## Nucleotides and sugar phosphates in the diatom Navicula pelliculosa grown with ample vitamin B12 under low light

Cells of the diatom Navicula (Fistulifera) pelliculosa, strain CCMP 543, were grown in cobalamin-replete medium under low light and filtered during exponential growth. Polar metabolites were extracted and measured by HILIC chromatography with negative-mode mass spectrometry against authentic standards. This diatom can make methionine without vitamin B12 because it carries a cobalamin-independent methionine synthase.

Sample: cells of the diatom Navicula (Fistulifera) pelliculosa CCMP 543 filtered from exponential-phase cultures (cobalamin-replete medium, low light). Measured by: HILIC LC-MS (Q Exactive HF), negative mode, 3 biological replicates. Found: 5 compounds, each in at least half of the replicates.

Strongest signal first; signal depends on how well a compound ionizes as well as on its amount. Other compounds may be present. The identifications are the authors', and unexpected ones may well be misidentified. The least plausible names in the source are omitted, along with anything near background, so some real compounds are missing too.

rank	metabolite
1	AMP
2	Fructose 6-phosphate
3	GMP
4	UDP-glucose
5	UDP-N-acetylglucosamine

AMP and fructose 6-phosphate give by far the strongest signals among the nucleotides and sugar phosphates.